**LPG 20:4**

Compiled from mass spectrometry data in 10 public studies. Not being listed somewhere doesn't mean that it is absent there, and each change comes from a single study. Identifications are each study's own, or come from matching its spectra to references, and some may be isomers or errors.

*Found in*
- heart (Mus musculus) [2 studies]
- hepatopancreas (Eriocheir sinensis) [1 study]
- heart left ventricle (Homo sapiens) [1 study]
- breast cancer cell lines (Homo sapiens) [1 study]
- gastrocnemius muscle (Mus musculus) [1 study]
- liver (Mus musculus) [1 study]
- inner ear (Mus musculus) [1 study]
- blood serum (Mus musculus) [1 study]

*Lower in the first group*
- early-stage lung adenocarcinoma tumour vs paired normal adjacent tissue, in resected lung tissue from patients with early-stage lung adenocarcinoma: 2.3x (n=65)